== Uracil (entries 1 to 293 of 587) ==

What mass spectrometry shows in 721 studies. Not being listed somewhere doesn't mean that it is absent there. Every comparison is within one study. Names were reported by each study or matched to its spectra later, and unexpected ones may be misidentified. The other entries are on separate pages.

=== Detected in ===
  feces (Mus musculus)  45 studies
  blood serum (Mus musculus)  39 studies
  feces (Homo sapiens)  38 studies
  blood plasma (Homo sapiens)  28 studies
  liver (Mus musculus)  27 studies
  blood serum (Homo sapiens)  23 studies
  urine (Homo sapiens)  13 studies
  cecal contents (Mus musculus)  13 studies
  colon contents (Mus musculus)  11 studies
  brain (Mus musculus)  10 studies
  blood serum (Rattus norvegicus)  10 studies
  rumen fluid (Bos taurus)  9 studies
  blood plasma (Mus musculus)  9 studies
  cultured cells (Staphylococcus aureus)  9 studies
  heart (Mus musculus)  8 studies
  cecal contents (Gallus gallus)  6 studies
  liver (Rattus norvegicus)  6 studies
  cultured cells (Escherichia coli)  5 studies
  intestinal contents (Mus musculus)  5 studies
  colon (Mus musculus)  5 studies
  cultured cells (Salmonella enterica)  5 studies
  bone marrow-derived macrophages (Mus musculus)  4 studies
  feces (Rattus norvegicus)  4 studies
  cecal contents (Rattus norvegicus)  4 studies
  blood serum (Sus scrofa)  4 studies
  blood plasma (Bos taurus)  3 studies
  milk (Bos taurus)  3 studies
  larva (Danio rerio)  3 studies
  head (Drosophila melanogaster)  3 studies
  MDA-MB-231 cells (Homo sapiens)  3 studies
  breast milk (Homo sapiens)  3 studies
  cerebral cortex (Mus musculus)  3 studies
  hippocampus (Mus musculus)  3 studies
  kidney (Mus musculus)  3 studies
  gastrocnemius muscle (Mus musculus)  3 studies
  longissimus dorsi muscle (Ovis aries)  3 studies
  blood serum (Ovis aries)  3 studies
  cultured cells (Saccharomyces cerevisiae)  3 studies
  bloodstream form (Trypanosoma brucei)  3 studies
  hindgut (Apis mellifera)  2 studies
  leaf (Arabidopsis thaliana)  2 studies
  shoot (Arabidopsis thaliana)  2 studies
  rectal contents (Bos taurus)  2 studies
  blood serum (Bos taurus)  2 studies
  cultured cells (Candida glabrata)  2 studies
  rumen fluid (Capra hircus)  2 studies
  cultured cells (Chlorella sp.)  2 studies
  liver (Eleutheronema tetradactylum)  2 studies
  blood serum (Gallus gallus)  2 studies
  liver (Homo sapiens)  2 studies
  nasal lavage fluid (Homo sapiens)  2 studies
  saliva (Homo sapiens)  2 studies
  blood (Homo sapiens)  2 studies
  A549 cells (Homo sapiens)  2 studies
  colon (Homo sapiens)  2 studies
  synovial fluid (Homo sapiens)  2 studies
  sputum (Homo sapiens)  2 studies
  cultured cells (Klebsiella pneumoniae)  2 studies
  intestinal contents (Larimichthys crocea)  2 studies
  bone marrow-derived dendritic cells (Mus musculus)  2 studies
  lung (Mus musculus)  2 studies
  testis (Mus musculus)  2 studies
  placenta (Mus musculus)  2 studies
  stomach (Mus musculus)  2 studies
  tumor-associated macrophages (Mus musculus)  2 studies
  RAW264.7 cells (Mus musculus)  2 studies
  skeletal muscle (Mus musculus)  2 studies
  liver tumor (Mus musculus)  2 studies
  quadriceps muscle (Mus musculus)  2 studies
  leaf (Nicotiana tabacum)  2 studies
  liver (Oncorhynchus mykiss)  2 studies
  rumen fluid (Ovis aries)  2 studies
  cultured cells (Pseudomonas putida)  2 studies
  blood plasma (Rattus norvegicus)  2 studies
  esophagus (Rattus norvegicus)  2 studies
  leaf (Solanum lycopersicum)  2 studies
  cultured cells (Streptococcus pneumoniae)  2 studies
  heart (Sus scrofa)  2 studies
  biceps femoris muscle (Sus scrofa)  2 studies
  feces (Sus scrofa)  2 studies
  agricultural soil (microbial community)  2 studies
  cultured cells (Acidithiobacillus ferrooxidans)  1 study
  cultured cells (Acinetobacter baumannii)  1 study
  salivary gland (Aedes aegypti)  1 study
  cultured cells (Aeromonas veronii)  1 study
  skin (Ahaetulla prasina)  1 study
  cultured cells (Alexandrium pacificum)  1 study
  jejunal contents (Anas platyrhynchos)  1 study
  larva (Anisakis simplex)  1 study
  embryo (Anopheles gambiae)  1 study
  abdomen (Apis mellifera)  1 study
  liver (Aquarana catesbeiana)  1 study
  leaf (Arabidopsis thaliana with Botrytis cinerea)  1 study
  whole plant (Arabidopsis thaliana)  1 study
  seed (Arabidopsis thaliana)  1 study
  cell suspension culture (Arabidopsis thaliana)  1 study
  leaf (Arabidopsis thaliana with Pseudomonas syringae)  1 study
  leaf (Arachis hypogaea)  1 study
  shoot (Arachis hypogaea)  1 study
  conidia (Aspergillus nidulans)  1 study
  polyp (Aurelia coerulea)  1 study
  polyp (Aurelia coerulea with Bacillus paramycoides)  1 study
  fruiting body (Auricularia heimuer)  1 study
  leaf (Avena sativa)  1 study
  cultured cells (Bacillus siamensis)  1 study
  brain (Bombus terrestris)  1 study
  hemolymph (Bombus terrestris)  1 study
  midgut (Bombyx mori)  1 study
  whole organism (Bombyx mori)  1 study
  Malpighian tubules (Bombyx mori)  1 study
  whole larva (Bombyx mori)  1 study
  liver (Bos grunniens)  1 study
  rumen fluid (Bos grunniens)  1 study
  liver (Bos taurus)  1 study
  rumen epithelium (Bos taurus)  1 study
  feces (Bos taurus)  1 study
  jejunal contents (Bos taurus)  1 study
  colostrum (Bos taurus)  1 study
  kefir (Bos taurus)  1 study
  mammary gland (Bos taurus)  1 study
  guard cells (Brassica napus)  1 study
  leaf (Camellia sinensis)  1 study
  cultured cells (Candida albicans)  1 study
  ovary (Canis lupus familiaris)  1 study
  blood serum (Canis lupus familiaris)  1 study
  inflorescence (Cannabis sativa)  1 study
  blood plasma (Capra hircus)  1 study
  semen (Capra hircus)  1 study
  skeletal muscle (Capra hircus)  1 study
  skin (Capra hircus)  1 study
  testis (Capra hircus)  1 study
  rectal contents (Capra hircus)  1 study
  feces (Capra hircus)  1 study
  ovary (Capra hircus)  1 study
  uterus (Capra hircus)  1 study
  feces (Cervus elaphus)  1 study
  cultured cells (Chaetoceros affinis)  1 study
  seed (Chenopodium quinoa)  1 study
  leaf (Chimonobambusa quadrangularis)  1 study
  cultured cells (Chlamydomonas reinhardtii)  1 study
  cultured cells (Chlorella)  1 study
  fruit pith (Citrus reticulata)  1 study
  pistil (Clematis)  1 study
  cultured cells (Comamonas testosteroni)  1 study
  sperm (Crassostrea gigas)  1 study
  oocytes (Crassostrea gigas)  1 study
  CHO cells (Cricetulus griseus)  1 study
  needle (Cryptomeria fortunei)  1 study
  leaf (Cucumis sativus)  1 study
  root (Cucurbita pepo)  1 study
  intestinal contents (Cyprinus carpio)  1 study
  larva (Danio rerio with Streptococcus pneumoniae)  1 study
  intestine (Danio rerio)  1 study
  carcass (Drosophila melanogaster)  1 study
  whole body (Drosophila melanogaster)  1 study
  gut (Eisenia fetida)  1 study
  brain (Eleutheronema tetradactylum)  1 study
  intestine (Eleutheronema tetradactylum)  1 study
  cultured cells (Enterococcus faecalis)  1 study
  epidermis (Epinephelus fuscoguttatus x Epinephelus lanceolatus)  1 study
  blood serum (Felis catus)  1 study
  feces (Felis catus)  1 study
  root (Fragaria x ananassa)  1 study
  mycelium (Fusarium oxysporum)  1 study
  lung (Gallus gallus)  1 study
  lung (Gallus gallus with Avian orthoavulavirus 1)  1 study
  ileal contents (Gallus gallus)  1 study
  blood plasma (Gallus gallus)  1 study
  jejunal contents (Gallus gallus)  1 study
  feces (Gallus gallus)  1 study
  subcutaneous adipose tissue (Gallus gallus domesticus)  1 study
  tuber (Gastrodia elata with Heyndrickxia coagulans)  1 study
  cultured cells (Gephyrocapsa oceanica)  1 study
  trophozoites (Giardia duodenalis)  1 study
  trophozoites (Giardia duodenalis with Giardia lamblia virus)  1 study
  leaf (Ginkgo biloba)  1 study
  root (Glycine max)  1 study
  tempeh (Glycine max with Rhizopus sp.)  1 study
  leaf (Glycine soja)  1 study
  root (Glycine soja)  1 study
  cultured cells (Hannaella zeae)  1 study
  cultured cells (Helicobacter pylori)  1 study
  erythroblasts (Homo sapiens)  1 study
  HEK293 cells (Homo sapiens)  1 study
  iPSC-derived cardiomyocytes (Homo sapiens)  1 study
  HL-60 cells (Homo sapiens)  1 study
  T47D cells (Homo sapiens)  1 study
  MT-4 cells (Homo sapiens)  1 study
  colorectal tumor (Homo sapiens)  1 study
  NCI-H2452 cells (Homo sapiens)  1 study
  bronchoalveolar lavage fluid (Homo sapiens with Mycoplasma pneumoniae)  1 study
  seminal plasma (Homo sapiens)  1 study
  vagina (Homo sapiens)  1 study
  brain organoids (Homo sapiens)  1 study
  HCT116 cells (Homo sapiens)  1 study
  Huh7 cells (Homo sapiens)  1 study
  H1792 cells (Homo sapiens)  1 study
  colostrum (Homo sapiens)  1 study
  U2OS cells (Homo sapiens)  1 study
  dried blood spot (Homo sapiens)  1 study
  stomach (Homo sapiens)  1 study
  diabetic foot ulcer (Homo sapiens with Staphylococcus aureus)  1 study
  THLE-2 cells (Homo sapiens)  1 study
  nasal mucosa (Homo sapiens)  1 study
  skin fibroblasts (Homo sapiens)  1 study
  tear fluid (Homo sapiens)  1 study
  A549 cells (Homo sapiens with Alphainfluenzavirus influenzae)  1 study
  pluripotent stem cells (Homo sapiens)  1 study
  definitive endoderm (Homo sapiens)  1 study
  kidney (Homo sapiens)  1 study
  biliary organoids (Homo sapiens)  1 study
  podocytes (Homo sapiens)  1 study
  SH-SY5Y cells (Homo sapiens)  1 study
  gastric cancer cell lines (Homo sapiens)  1 study
  AGS cells (Homo sapiens with Helicobacter pylori)  1 study
  AGS cells (Homo sapiens with Helicobacter pylori with Latilactobacillus sakei)  1 study
  AGS cells (Homo sapiens)  1 study
  corneal epithelial cells (Homo sapiens)  1 study
  corneal epithelial cells (Homo sapiens with Panax notoginseng)  1 study
  A2780/DDP cells (Homo sapiens)  1 study
  breast (Homo sapiens)  1 study
  bronchial epithelial lining fluid (Homo sapiens)  1 study
  Ramos cells (Homo sapiens)  1 study
  PC-3M cells (Homo sapiens)  1 study
  skin (Homo sapiens)  1 study
  patient-derived xenograft tumor (Homo sapiens with Mus musculus)  1 study
  breast tumor (Homo sapiens)  1 study
  meconium (Homo sapiens)  1 study
  leukocytes (Homo sapiens)  1 study
  HepaRG cells (Homo sapiens)  1 study
  blood plasma (Homo sapiens with Trypanosoma brucei)  1 study
  oropharynx (Homo sapiens)  1 study
  SCC13 cells (Homo sapiens)  1 study
  semen (Homo sapiens)  1 study
  MCF-7 cells (Homo sapiens)  1 study
  HSC-3 cells (Homo sapiens)  1 study
  activated T cells (Homo sapiens)  1 study
  glioblastoma xenograft (Homo sapiens with Mus musculus)  1 study
  nasal mucus (Homo sapiens)  1 study
  H9 embryonic stem cells (Homo sapiens)  1 study
  Jurkat cells (Homo sapiens)  1 study
  MOLT-16 cells (Homo sapiens)  1 study
  regulatory T cells (Homo sapiens)  1 study
  ascending aorta (Homo sapiens)  1 study
  follicular fluid (Homo sapiens)  1 study
  red blood cells (Homo sapiens)  1 study
  THP-1 cells (Homo sapiens)  1 study
  pancreas (Homo sapiens)  1 study
  Panc 10.05 cells (Homo sapiens)  1 study
  ISE6 cells (Ixodes scapularis)  1 study
  ISE6 cells (Ixodes scapularis with Anaplasma phagocytophilum)  1 study
  ISE6 cells (Ixodes scapularis with Borrelia burgdorferi)  1 study
  ISE6 cells (Ixodes scapularis with Rickettsia buchneri)  1 study
  mycelium (Kitasatospora aureofaciens)  1 study
  cultured cells (Komagataella phaffii)  1 study
  cultured cells (Lactiplantibacillus plantarum)  1 study
  promastigotes (Leishmania donovani)  1 study
  hemolymph plasma (Litopenaeus vannamei with Vibrio parahaemolyticus)  1 study
  shoot (Lotus japonicus)  1 study
  bud (Lycium barbarum)  1 study
  forewing (Lycorma delicatula)  1 study
  anterior insular cortex (Macaca fascicularis)  1 study
  parietal cortex (Macaca fascicularis)  1 study
  primary visual cortex (Macaca fascicularis)  1 study
  colon (Macaca fascicularis)  1 study
  hemolymph (Macrobrachium rosenbergii)  1 study
  flower bud (Malus domestica)  1 study
  feces (Manis javanica with Manis pentadactyla)  1 study
  seed (Medicago truncatula)  1 study
  cultured cells (Mesotaenium endlicherianum)  1 study
  intestinal contents (Micropterus salmoides)  1 study
  chondrocytes (Mus musculus)  1 study
  duodenal contents (Mus musculus)  1 study
  jejunal contents (Mus musculus)  1 study
  ileal contents (Mus musculus)  1 study
  lung (Mus musculus with Aspergillus fumigatus)  1 study
  hematopoietic stem cells (Mus musculus)  1 study
  blood (Mus musculus)  1 study
  dorsal skin (Mus musculus)  1 study
  feces (Mus musculus with Chlamydia muridarum)  1 study
  C2C12 cells (Mus musculus)  1 study
  oral squamous cell carcinoma (Mus musculus)  1 study
  femur (Mus musculus)  1 study
  heart left ventricle (Mus musculus)  1 study
  group 2 innate lymphoid cells (Mus musculus)  1 study
  feces (Mus musculus with Rhizopus microsporus)  1 study
  hepatocellular carcinoma (Mus musculus)  1 study
  jejunum (Mus musculus)  1 study
  medial prefrontal cortex (Mus musculus)  1 study
  BV-2 cells (Mus musculus)  1 study
  frontal lobe (Mus musculus)  1 study
  feces (Mus musculus with Limosilactobacillus fermentum)  1 study
  4T1 tumor (Mus musculus)  1 study